**Small molecules in stool of healthy adults, negative-ion LC-MS**

Stool from healthy adult volunteers, recruited as controls for a study of pulmonary tuberculosis and diabetes in Hangzhou, China, was extracted with cold aqueous methanol. The extracts were profiled by untargeted reversed-phase LC-MS/MS in negative ion mode. Compounds were named by matching mass and fragment spectra to databases and an in-house library.

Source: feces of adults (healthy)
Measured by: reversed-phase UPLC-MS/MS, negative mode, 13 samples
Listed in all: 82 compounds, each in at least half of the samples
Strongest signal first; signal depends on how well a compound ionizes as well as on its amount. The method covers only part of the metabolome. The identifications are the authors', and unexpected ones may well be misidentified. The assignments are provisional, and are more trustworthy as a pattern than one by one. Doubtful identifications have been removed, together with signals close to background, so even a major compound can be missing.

Deoxycholic acid
Xanthine
Hippuric acid
Glucuronic acid
Succinic acid
Malic acid
LPE 16:0
N-Acetylglutamic acid
Glutaric acid
Aspartic acid
N-Acetylneuraminic acid
Cholic acid
Azelaic acid
5-Hydroxyindoleacetic acid
Pimelic acid
Citric acid
Gluconic acid
Glycodeoxycholic acid
Hypoxanthine
2-Hydroxyglutaric acid
3-Methyl-2-oxovaleric acid
Ferulic acid
Uracil
Quinic acid
Uric acid
Citrulline
Inosine
Phenyllactic acid
Uridine
Gly-Leu
2-Oxobutanoic acid
Adipic acid
N-Acetylaspartic acid
LPC 16:0
Ala-Ala
Tyrosine
Isolithocholic acid
Suberic acid
Serine
Glutamine
4-Pyridoxic acid
LPE 18:1
Taurine
Threonine
Histidine
LPE 18:0
Xanthosine
LPC 18:0
3-Hydroxy-3-methylglutaric acid
2-Oxoglutaric acid
Phenylalanine
Asparagine
3-Hydroxybutyric acid
LPE 18:2
Protocatechuic acid
Enterodiol
Guanosine
LPC 18:1
9,10-DiHOME
LPC 18:2
Vanillic acid
Caffeic acid
Tryptophan
Epicatechin
12,13-DiHOME
Mannitol
2-Hydroxyphenylacetic acid
Riboflavin
Xanthurenic acid
Anthranilic acid
Fucose
Glyceric acid
Linoleic acid
3-Methylxanthine
1-Methyluric acid
Guanine
Phenol sulfate
Phenylacetylglutamine
His-Leu
Daidzein
Kynurenine
Adenosine

The secondary bile acid deoxycholic acid tops the list, and cholic, glycodeoxycholic and isolithocholic acids are also detected, which reflects bacterial processing of bile acids in the colon. Microbial and diet-derived compounds such as hippuric acid, phenyllactic acid, ferulic acid, quinic acid and the lignan metabolite enterodiol appear alongside amino acids and dicarboxylic acids.